**Hi-MYC versus wild-type dorsolateral prostate in FVB mice on a control diet**

Hi-MYC mice express human c-MYC in the prostate epithelium from an androgen-responsive probasin promoter, and their prostates progress from intraepithelial neoplasia to invasive adenocarcinoma. Dorsolateral lobes from Hi-MYC and wild-type FVB males were compared at 24 weeks of age, after 21 weeks on a purified low-fat (10% fat) control diet. Metabolites and lipids were profiled by untargeted LC-MS/MS.

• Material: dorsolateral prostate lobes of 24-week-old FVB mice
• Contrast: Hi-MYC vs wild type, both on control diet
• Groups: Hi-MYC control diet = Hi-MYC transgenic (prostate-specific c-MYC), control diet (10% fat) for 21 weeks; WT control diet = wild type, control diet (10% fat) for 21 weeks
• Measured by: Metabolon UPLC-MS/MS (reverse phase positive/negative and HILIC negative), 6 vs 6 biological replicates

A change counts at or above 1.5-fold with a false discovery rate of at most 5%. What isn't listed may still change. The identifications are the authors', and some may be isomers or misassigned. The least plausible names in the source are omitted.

Of 555 compounds compared, 121 were higher and 99 lower in “Hi-MYC control diet” than in “WT control diet”.

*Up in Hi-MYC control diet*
{"molecule": "LPS 18:0 (tentative)", "factor": "78×", "consistent_replicates": "6/6", "q": "2e-07"}
{"molecule": "LPS 16:0 (tentative)", "factor": "24×", "consistent_replicates": "6/6", "q": "4e-06"}
{"molecule": "LPE 18:0", "factor": "17×", "consistent_replicates": "6/6", "q": "2e-07"}
{"molecule": "Kynurenine", "factor": "15×", "consistent_replicates": "6/6", "q": "2e-06"}
{"molecule": "LPE 16:0", "factor": "15×", "consistent_replicates": "6/6", "q": "3e-06"}
{"molecule": "2-Hydroxynervonic acid (tentative)", "factor": "14×", "consistent_replicates": "6/6", "q": "1e-07"}
{"molecule": "LPE 18:1", "factor": "14×", "consistent_replicates": "6/6", "q": "2e-06"}
{"molecule": "Docosahexaenoic acid", "factor": "13×", "consistent_replicates": "6/6", "q": "6e-05"}
{"molecule": "FA 24:6", "factor": "12×", "consistent_replicates": "6/6", "q": "7e-05"}
{"molecule": "LPE 18:0 (tentative)", "factor": "11×", "consistent_replicates": "6/6", "q": "1e-06"}
{"molecule": "LPG 16:0 (tentative)", "factor": "10×", "consistent_replicates": "6/6", "q": "4e-06"}
{"molecule": "FA 20:3", "factor": "10×", "consistent_replicates": "6/6", "q": "9e-06"}
{"molecule": "LPE 18:2 (tentative)", "factor": "8.8×", "consistent_replicates": "6/6", "q": "8e-06"}
{"molecule": "LPC 18:1", "factor": "8.5×", "consistent_replicates": "6/6", "q": "1e-05"}
{"molecule": "LPC 16:1 (tentative)", "factor": "8.2×", "consistent_replicates": "6/6", "q": "1e-05"}
{"molecule": "LPE P-18:1 (tentative)", "factor": "8.1×", "consistent_replicates": "6/6", "q": "7e-06"}
{"molecule": "Ornithine", "factor": "7.9×", "consistent_replicates": "6/6", "q": "5e-06"}
{"molecule": "LPE P-16:0 (tentative)", "factor": "7.8×", "consistent_replicates": "6/6", "q": "6e-06"}
{"molecule": "Cysteinylglycine disulfide (tentative)", "factor": "7.8×", "consistent_replicates": "6/6", "q": 0.0002}
{"molecule": "FA 22:5", "factor": "7.6×", "consistent_replicates": "6/6", "q": "4e-05"}
{"molecule": "Uric acid", "factor": "7.3×", "consistent_replicates": "6/6", "q": "3e-09"}
{"molecule": "FA 22:4", "factor": "6.8×", "consistent_replicates": "6/6", "q": "3e-05"}
{"molecule": "SM 18:2;O2/23:1 (tentative)", "factor": "6.8×", "consistent_replicates": "6/6", "q": "3e-05"}
{"molecule": "LPE P-18:0 (tentative)", "factor": "6.5×", "consistent_replicates": "6/6", "q": "1e-05"}
{"molecule": "LPG 18:2 (tentative)", "factor": "6.4×", "consistent_replicates": "6/6", "q": "7e-05"}
{"molecule": "LPS 18:1", "factor": "6.2×", "consistent_replicates": "6/6", "q": "7e-06"}
{"molecule": "Linoleic acid", "factor": "6.1×", "consistent_replicates": "6/6", "q": 0.0005}
{"molecule": "Guanidoacetic acid", "factor": "5.7×", "consistent_replicates": "6/6", "q": "2e-05"}
{"molecule": "3'-UMP", "factor": "5.6×", "consistent_replicates": "6/6", "q": "7e-07"}
{"molecule": "Arachidonic acid", "factor": "5.6×", "consistent_replicates": "6/6", "q": 0.0001}
{"molecule": "S-Sulfocysteine", "factor": "5.3×", "consistent_replicates": "6/6", "q": 0.0003}
{"molecule": "Betaine", "factor": "5.2×", "consistent_replicates": "6/6", "q": "4e-06"}
{"molecule": "Cystine", "factor": "5.1×", "consistent_replicates": "6/6", "q": "2e-06"}
{"molecule": "Methionine sulfoxide", "factor": "5.1×", "consistent_replicates": "6/6", "q": "2e-07"}
{"molecule": "FA 22:3", "factor": "4.9×", "consistent_replicates": "5/5", "q": "1e-05"}
{"molecule": "Nicotinamide riboside", "factor": "4.8×", "consistent_replicates": "6/6", "q": "1e-06"}
{"molecule": "LPG 18:0", "factor": "4.7×", "consistent_replicates": "6/6", "q": 0.0002}
{"molecule": "LPC P-16:0 (tentative)", "factor": "4.7×", "consistent_replicates": "6/6", "q": "2e-05"}
{"molecule": "CAR 20:0 (tentative)", "factor": "4.3×", "consistent_replicates": "5/5", "q": 0.001}
{"molecule": "LPI 18:1", "factor": "4.3×", "consistent_replicates": "6/6", "q": 0.0002}
{"molecule": "Gly-Val", "factor": "4.3×", "consistent_replicates": "6/6", "q": "7e-06"}
{"molecule": "LPC 18:2", "factor": "4.2×", "consistent_replicates": "6/6", "q": 0.0002}
{"molecule": "SM 31:1;O2 (tentative)", "factor": "4.1×", "consistent_replicates": "5/5", "q": 0.0003}
{"molecule": "Phosphocreatine", "factor": "4.1×", "consistent_replicates": "6/6", "q": 0.0007}
{"molecule": "Cer 18:1;O2/16:0;OH", "factor": "4.1×", "consistent_replicates": "6/6", "q": "8e-05"}
{"molecule": "3'-GMP", "factor": "4×", "consistent_replicates": "6/6", "q": 0.0007}
{"molecule": "LPC 16:0", "factor": "4×", "consistent_replicates": "6/6", "q": "8e-05"}
{"molecule": "Deoxycytidine", "factor": "3.9×", "consistent_replicates": "6/6", "q": "7e-05"}
{"molecule": "N6-Carbamoylthreonyladenosine", "factor": "3.9×", "consistent_replicates": "6/6", "q": "9e-06"}
{"molecule": "Thymidine", "factor": "3.8×", "consistent_replicates": "6/6", "q": "7e-05"}
{"molecule": "Oleic acid or Vaccenic acid", "factor": "3.6×", "consistent_replicates": "6/6", "q": 0.0004}
{"molecule": "Retinol", "factor": "3.6×", "consistent_replicates": "6/6", "q": 0.008}
{"molecule": "Leu-Gly", "factor": "3.4×", "consistent_replicates": "6/6", "q": 0.008}
{"molecule": "Kynurenic acid", "factor": "3.4×", "consistent_replicates": "6/6", "q": 0.008}
{"molecule": "LPI 18:0", "factor": "3.3×", "consistent_replicates": "6/6", "q": "5e-05"}
{"molecule": "LPI 16:0 (tentative)", "factor": "3.3×", "consistent_replicates": "6/6", "q": 0.0004}
{"molecule": "2'-CMP or 3'-CMP", "factor": "3.3×", "consistent_replicates": "6/6", "q": "4e-06"}
{"molecule": "2-Oxoglutaramic acid (tentative)", "factor": "3.2×", "consistent_replicates": "6/6", "q": 0.005}
{"molecule": "FA 17:1", "factor": "3.1×", "consistent_replicates": "6/6", "q": 0.0003}
{"molecule": "LPC 18:0", "factor": "3.1×", "consistent_replicates": "6/6", "q": "5e-05"}
{"molecule": "Urocanic acid", "factor": "3×", "consistent_replicates": "6/6", "q": 0.003}
{"molecule": "Sphinganine", "factor": "2.9×", "consistent_replicates": "6/6", "q": "7e-05"}
{"molecule": "LPC 16:0 (tentative)", "factor": "2.8×", "consistent_replicates": "6/6", "q": 0.0007}
{"molecule": "7-Methylguanine", "factor": "2.8×", "consistent_replicates": "6/6", "q": 0.03}
{"molecule": "Desmosterol", "factor": "2.7×", "consistent_replicates": "6/6", "q": "5e-05"}
{"molecule": "Leu-Gln (tentative)", "factor": "2.7×", "consistent_replicates": "5/6", "q": 0.02}
{"molecule": "2-Hydroxystearic acid", "factor": "2.7×", "consistent_replicates": "6/6", "q": 0.0002}
{"molecule": "LPC 24:0", "factor": "2.7×", "consistent_replicates": "6/6", "q": 0.003}
{"molecule": "5-Methylcytidine", "factor": "2.7×", "consistent_replicates": "6/6", "q": 0.03}
{"molecule": "N6-Methyllysine", "factor": "2.6×", "consistent_replicates": "6/6", "q": 0.0006}
{"molecule": "LPG 18:1 (tentative)", "factor": "2.6×", "consistent_replicates": "6/6", "q": 0.0005}
{"molecule": "4-Guanidinobutanoic acid", "factor": "2.6×", "consistent_replicates": "5/6", "q": 0.04}
{"molecule": "3'-AMP", "factor": "2.6×", "consistent_replicates": "6/6", "q": 0.01}
{"molecule": "Oleoyl ethanolamide", "factor": "2.6×", "consistent_replicates": "6/6", "q": "5e-05"}
{"molecule": "2'-O-Methylcytidine", "factor": "2.6×", "consistent_replicates": "6/6", "q": 0.007}
{"molecule": "2-Hydroxypalmitic acid", "factor": "2.5×", "consistent_replicates": "6/6", "q": 0.0008}
{"molecule": "Palmitoylethanolamide", "factor": "2.5×", "consistent_replicates": "6/6", "q": "7e-05"}
{"molecule": "Phe-Gly", "factor": "2.5×", "consistent_replicates": "6/6", "q": 0.008}
{"molecule": "Pentadecanoic acid", "factor": "2.5×", "consistent_replicates": "6/6", "q": 0.0002}
{"molecule": "SM 18:1;O2/16:0;O", "factor": "2.4×", "consistent_replicates": "6/6", "q": "2e-05"}
{"molecule": "SM 41:2;O2 (tentative)", "factor": "2.4×", "consistent_replicates": "6/6", "q": "5e-05"}
{"molecule": "FA 19:1", "factor": "2.3×", "consistent_replicates": "6/6", "q": 0.002}
{"molecule": "FA 18:3", "factor": "2.3×", "consistent_replicates": "5/6", "q": 0.03}
{"molecule": "FA 22:1", "factor": "2.3×", "consistent_replicates": "6/6", "q": "2e-05"}
{"molecule": "LPI 18:2 (tentative)", "factor": "2.3×", "consistent_replicates": "6/6", "q": 0.003}
{"molecule": "Tyr-Gly", "factor": "2.3×", "consistent_replicates": "6/6", "q": 0.01}
{"molecule": "FA 22:2", "factor": "2.2×", "consistent_replicates": "6/6", "q": 0.001}
{"molecule": "Palmitoleic acid", "factor": "2.2×", "consistent_replicates": "5/6", "q": 0.003}
{"molecule": "Xanthosine", "factor": "2.1×", "consistent_replicates": "5/6", "q": 0.008}
{"molecule": "Sphingadienine", "factor": "2×", "consistent_replicates": "5/5", "q": 0.005}
{"molecule": "Linoleoyl ethanolamide", "factor": "2×", "consistent_replicates": "6/6", "q": 0.007}
{"molecule": "SM 18:0;O2/16:0 (tentative)", "factor": "2×", "consistent_replicates": "6/6", "q": "8e-05"}
{"molecule": "Oleoylcholine", "factor": "2×", "consistent_replicates": "6/6", "q": 0.02}
{"molecule": "LPI 20:4 (tentative)", "factor": "1.9×", "consistent_replicates": "6/6", "q": 0.001}
{"molecule": "Sphingosine", "factor": "1.9×", "consistent_replicates": "6/6", "q": 0.0005}
{"molecule": "N-Acetylglucosaminylasparagine", "factor": "1.8×", "consistent_replicates": "6/6", "q": 0.002}
{"molecule": "MG 22:6", "factor": "1.8×", "consistent_replicates": "6/6", "q": 0.006}
{"molecule": "Ribulonic acid or Xylulonic acid or Lyxonic acid (tentative)", "factor": "1.8×", "consistent_replicates": "6/6", "q": 0.003}
{"molecule": "Xanthine", "factor": "1.8×", "consistent_replicates": "6/6", "q": "5e-05"}
{"molecule": "SM 33:1;O2 (tentative)", "factor": "1.8×", "consistent_replicates": "6/6", "q": "2e-05"}
{"molecule": "EPA", "factor": "1.7×", "consistent_replicates": "5/6", "q": 0.04}
{"molecule": "N6-Acetyllysine", "factor": "1.7×", "consistent_replicates": "6/6", "q": 0.04}
{"molecule": "Guanylylcytidine", "factor": "1.7×", "consistent_replicates": "5/6", "q": 0.04}
{"molecule": "N-Acetylalanine", "factor": "1.7×", "consistent_replicates": "6/6", "q": 0.003}
{"molecule": "Guanylyl-(3'-5')-uridine", "factor": "1.7×", "consistent_replicates": "5/6", "q": 0.04}
{"molecule": "SM 42:3;O2 (tentative)", "factor": "1.7×", "consistent_replicates": "6/6", "q": 0.0006}
{"molecule": "2-Oxoglutaric acid", "factor": "1.6×", "consistent_replicates": "6/6", "q": 0.004}
{"molecule": "SM 18:1;O2/23:0 (tentative)", "factor": "1.6×", "consistent_replicates": "6/6", "q": 0.01}
{"molecule": "N-Stearoyltaurine", "factor": "1.6×", "consistent_replicates": "6/6", "q": 0.02}
{"molecule": "LPE 20:4 (tentative)", "factor": "1.6×", "consistent_replicates": "6/6", "q": 0.0007}
{"molecule": "Proline", "factor": "1.6×", "consistent_replicates": "6/6", "q": 0.005}
{"molecule": "FA 14:2 (tentative)", "factor": "1.6×", "consistent_replicates": "5/6", "q": 0.05}
{"molecule": "SM 40:3;O2 (tentative)", "factor": "1.5×", "consistent_replicates": "6/6", "q": 0.01}
{"molecule": "5'-Methylthioadenosine", "factor": "1.5×", "consistent_replicates": "6/6", "q": 0.001}
{"molecule": "CDP-choline", "factor": "1.5×", "consistent_replicates": "6/6", "q": 0.008}
{"molecule": "MG 22:6 (tentative)", "factor": "1.5×", "consistent_replicates": "5/6", "q": 0.05}

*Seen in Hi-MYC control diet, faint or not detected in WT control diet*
{"name": "NMN", "replicates_detected": "5/6"}
{"name": "Indole-3-carboxaldehyde", "replicates_detected": "5/6"}
{"name": "Quinolinic acid", "replicates_detected": "5/6"}
{"name": "Deoxyguanosine", "replicates_detected": "6/6"}
{"name": "N-Acetyltyrosine", "replicates_detected": "6/6"}

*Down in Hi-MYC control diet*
{"name": "2',3'-Cyclic UMP", "factor": "67×", "consistent_replicates": "4/4", "q": "1e-08"}
{"name": "Glutathione disulfide", "factor": "44×", "consistent_replicates": "3/3", "q": "3e-05"}
{"name": "Fructose", "factor": "38×", "consistent_replicates": "6/6", "q": "2e-09"}
{"name": "Mannitol or Sorbitol", "factor": "37×", "consistent_replicates": "6/6", "q": "2e-08"}
{"name": "Glycerophosphoglycerol", "factor": "26×", "consistent_replicates": "6/6", "q": "7e-10"}
{"name": "beta-Citrylglutamic acid", "factor": "15×", "consistent_replicates": "6/6", "q": 0.0002}
{"name": "Erythritol", "factor": "14×", "consistent_replicates": "6/6", "q": "2e-07"}
{"name": "Hypotaurine", "factor": "13×", "consistent_replicates": "6/6", "q": "7e-07"}
{"name": "Dihydroorotic acid", "factor": "13×", "consistent_replicates": "6/6", "q": "1e-05"}
{"name": "Adenosine", "factor": "11×", "consistent_replicates": "6/6", "q": "1e-05"}
{"name": "Glycerophosphoserine (tentative)", "factor": "9.5×", "consistent_replicates": "6/6", "q": "1e-07"}
{"name": "Orotidine", "factor": "9.1×", "consistent_replicates": "6/6", "q": "7e-08"}
{"name": "Orotic acid", "factor": "8.9×", "consistent_replicates": "6/6", "q": "1e-08"}
{"name": "Arabonic acid or Xylonic acid", "factor": "8.5×", "consistent_replicates": "6/6", "q": "1e-06"}
{"name": "CoA-glutathione (tentative)", "factor": "8.5×", "consistent_replicates": "5/5", "q": "3e-05"}
{"name": "Mannose", "factor": "8.5×", "consistent_replicates": "6/6", "q": "5e-05"}
{"name": "Adenine", "factor": "6.4×", "consistent_replicates": "6/6", "q": "2e-05"}
{"name": "Glycerophosphoinositol (tentative)", "factor": "5.7×", "consistent_replicates": "6/6", "q": "7e-07"}
{"name": "Cysteine-glutathione disulfide", "factor": "5.4×", "consistent_replicates": "6/6", "q": 0.0002}
{"name": "Carnosine", "factor": "5.2×", "consistent_replicates": "6/6", "q": 0.0005}
{"name": "4-Methylcatechol sulfate", "factor": "4.9×", "consistent_replicates": "5/5", "q": 0.04}
{"name": "Prostaglandin E2", "factor": "4.1×", "consistent_replicates": "6/6", "q": 0.0002}
{"name": "Glucose", "factor": "3.7×", "consistent_replicates": "6/6", "q": 0.0001}
{"name": "epsilon-(gamma-Glutamyl)lysine", "factor": "3.6×", "consistent_replicates": "6/6", "q": 0.0004}
{"name": "Arabitol or Xylitol", "factor": "3.5×", "consistent_replicates": "6/6", "q": "5e-05"}
{"name": "Guanine", "factor": "3.4×", "consistent_replicates": "6/6", "q": 0.0004}
{"name": "gamma-Glu-Cys", "factor": "3.4×", "consistent_replicates": "4/4", "q": 0.003}
{"name": "ADP", "factor": "3.3×", "consistent_replicates": "6/6", "q": "9e-06"}
{"name": "Spermine", "factor": "3.1×", "consistent_replicates": "6/6", "q": 0.001}
{"name": "Glycerophosphoethanolamine", "factor": "3.1×", "consistent_replicates": "6/6", "q": "3e-05"}
{"name": "Phosphocholine", "factor": "3.1×", "consistent_replicates": "6/6", "q": "6e-06"}
{"name": "Heme", "factor": "2.9×", "consistent_replicates": "5/5", "q": 0.002}
{"name": "AMP", "factor": "2.9×", "consistent_replicates": "6/6", "q": "9e-05"}
{"name": "Sedoheptulose", "factor": "2.8×", "consistent_replicates": "6/6", "q": 0.0003}
{"name": "PE P-18:1/18:1 (tentative)", "factor": "2.8×", "consistent_replicates": "6/6", "q": "2e-05"}
{"name": "Isocitric lactone", "factor": "2.7×", "consistent_replicates": "6/6", "q": 0.0007}
{"name": "3,4-Dihydroxybutyric acid", "factor": "2.7×", "consistent_replicates": "6/6", "q": 0.0001}
{"name": "Pantothenic acid", "factor": "2.6×", "consistent_replicates": "6/6", "q": "5e-05"}
{"name": "Inositol 1-phosphate", "factor": "2.5×", "consistent_replicates": "6/6", "q": "2e-05"}
{"name": "gamma-Glu-Gln", "factor": "2.4×", "consistent_replicates": "6/6", "q": 0.006}
{"name": "Threonic acid", "factor": "2.4×", "consistent_replicates": "6/6", "q": "7e-06"}
{"name": "CAR 3:0;DC", "factor": "2.4×", "consistent_replicates": "5/5", "q": 0.009}
{"name": "CAR 20:4", "factor": "2.3×", "consistent_replicates": "5/6", "q": 0.006}
{"name": "Glycerophosphocholine", "factor": "2.2×", "consistent_replicates": "6/6", "q": 0.0002}
{"name": "PE 18:1_20:4 (tentative)", "factor": "2.2×", "consistent_replicates": "5/5", "q": 0.0005}
{"name": "UDP-glucose", "factor": "2.1×", "consistent_replicates": "6/6", "q": "7e-05"}
{"name": "gamma-Glu-Trp", "factor": "2.1×", "consistent_replicates": "5/5", "q": 0.008}
{"name": "PRPP", "factor": "2.1×", "consistent_replicates": "4/5", "q": 0.04}
{"name": "gamma-Glu-Met", "factor": "2.1×", "consistent_replicates": "5/6", "q": 0.04}
{"name": "UMP", "factor": "2.1×", "consistent_replicates": "6/6", "q": 0.0004}
{"name": "PE P-16:0/18:1 (tentative)", "factor": "2.1×", "consistent_replicates": "6/6", "q": 0.0002}
{"name": "Thiamine", "factor": "2.1×", "consistent_replicates": "6/6", "q": 0.0005}
{"name": "SM 37:1;O2 (tentative)", "factor": "2×", "consistent_replicates": "4/4", "q": 0.02}
{"name": "3-Methyl-2-oxobutanoic acid", "factor": "2×", "consistent_replicates": "2/2", "q": 0.05}
{"name": "gamma-Glu-Gly", "factor": "2×", "consistent_replicates": "6/6", "q": 0.002}
{"name": "PG 16:0_18:1", "factor": "2×", "consistent_replicates": "6/6", "q": 0.0002}
{"name": "UDP-galactose", "factor": "2×", "consistent_replicates": "6/6", "q": 0.0005}
{"name": "Dehydroascorbic acid", "factor": "2×", "consistent_replicates": "6/6", "q": 0.0006}
{"name": "5-Aminovaleric acid betaine", "factor": "1.9×", "consistent_replicates": "6/6", "q": 0.008}
{"name": "PE P-18:0/18:1", "factor": "1.9×", "consistent_replicates": "5/6", "q": 0.02}
{"name": "CAR 8:0", "factor": "1.9×", "consistent_replicates": "6/6", "q": 0.01}
{"name": "CMP-N-acetylneuraminic acid", "factor": "1.9×", "consistent_replicates": "6/6", "q": 0.0007}
{"name": "UDP", "factor": "1.9×", "consistent_replicates": "6/6", "q": 0.03}
{"name": "3-Methylcytidine", "factor": "1.9×", "consistent_replicates": "6/6", "q": 0.0003}
{"name": "CAR 3:0", "factor": "1.9×", "consistent_replicates": "6/6", "q": "2e-05"}
{"name": "SM 18:1;O2/18:0", "factor": "1.9×", "consistent_replicates": "6/6", "q": 0.0006}
{"name": "Ascorbic acid", "factor": "1.9×", "consistent_replicates": "6/6", "q": 0.0002}
{"name": "N-Glycolylneuraminic acid", "factor": "1.9×", "consistent_replicates": "6/6", "q": 0.004}
{"name": "SM 38:1;O2 (tentative)", "factor": "1.8×", "consistent_replicates": "6/6", "q": 0.0002}
{"name": "PE 18:1_18:2 (tentative)", "factor": "1.8×", "consistent_replicates": "6/6", "q": 0.03}
{"name": "alpha-Tocopherol", "factor": "1.8×", "consistent_replicates": "6/6", "q": 0.0002}
{"name": "Acetylcholine", "factor": "1.8×", "consistent_replicates": "6/6", "q": 0.01}
{"name": "Methyl phosphate", "factor": "1.8×", "consistent_replicates": "6/6", "q": 0.0003}
{"name": "N6,N6,N6-Trimethyllysine", "factor": "1.8×", "consistent_replicates": "5/6", "q": 0.009}
{"name": "Citric acid", "factor": "1.8×", "consistent_replicates": "6/6", "q": 0.002}
{"name": "Glyceric acid", "factor": "1.8×", "consistent_replicates": "6/6", "q": "3e-05"}
{"name": "Maltose", "factor": "1.8×", "consistent_replicates": "6/6", "q": 0.002}
{"name": "GDP-fucose", "factor": "1.7×", "consistent_replicates": "6/6", "q": 0.002}
{"name": "Erythronic acid (tentative)", "factor": "1.7×", "consistent_replicates": "6/6", "q": 0.0002}
{"name": "Galactose 1-phosphate", "factor": "1.7×", "consistent_replicates": "6/6", "q": 0.02}
{"name": "Aconitic acid", "factor": "1.7×", "consistent_replicates": "6/6", "q": 0.01}
{"name": "Ribose", "factor": "1.6×", "consistent_replicates": "6/6", "q": 0.009}
{"name": "UDP-glucuronic acid", "factor": "1.6×", "consistent_replicates": "6/6", "q": 0.02}
{"name": "Lanthionine", "factor": "1.6×", "consistent_replicates": "4/4", "q": 0.04}
{"name": "PE 16:0_20:4 (tentative)", "factor": "1.6×", "consistent_replicates": "6/6", "q": 0.0005}
{"name": "Ribose 1-phosphate", "factor": "1.6×", "consistent_replicates": "6/6", "q": 0.008}
{"name": "Mannonic acid (tentative)", "factor": "1.6×", "consistent_replicates": "5/5", "q": 0.009}
{"name": "N-Acetylaspartic acid", "factor": "1.6×", "consistent_replicates": "6/6", "q": 0.02}
{"name": "SM 38:2;O2 (tentative)", "factor": "1.6×", "consistent_replicates": "6/6", "q": 0.002}
{"name": "CMP", "factor": "1.6×", "consistent_replicates": "6/6", "q": 0.003}
{"name": "3-Hydroxyisovalerylcarnitine", "factor": "1.6×", "consistent_replicates": "5/6", "q": 0.04}
{"name": "PC 16:0_16:0", "factor": "1.6×", "consistent_replicates": "6/6", "q": "6e-05"}
{"name": "Thiamine monophosphate", "factor": "1.6×", "consistent_replicates": "6/6", "q": 0.0009}
{"name": "13-HODE or 9-HODE", "factor": "1.6×", "consistent_replicates": "6/6", "q": 0.003}
{"name": "Creatine", "factor": "1.6×", "consistent_replicates": "6/6", "q": 0.008}
{"name": "PE P-16:0/18:2 (tentative)", "factor": "1.6×", "consistent_replicates": "6/6", "q": 0.006}

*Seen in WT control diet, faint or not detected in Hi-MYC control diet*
{"name": "Cytidine 2',3'-cyclic phosphate", "replicates_detected": "6/6"}
{"name": "Glutathione", "replicates_detected": "6/6"}
{"name": "Ophthalmic acid", "replicates_detected": "6/6"}

Lysophospholipids of several classes and free polyunsaturated fatty acids such as docosahexaenoic and arachidonic acid rise strongly in Hi-MYC prostates. Kynurenine also rises, and quinolinic acid and NMN are detected only there. Fructose, sorbitol or mannitol, mannose and erythritol fall sharply, and glutathione and ophthalmic acid were not detected in Hi-MYC tissue. This fits replacement of normal secretory epithelium and its luminal contents by tumour, so tissue composition contributes heavily to the differences.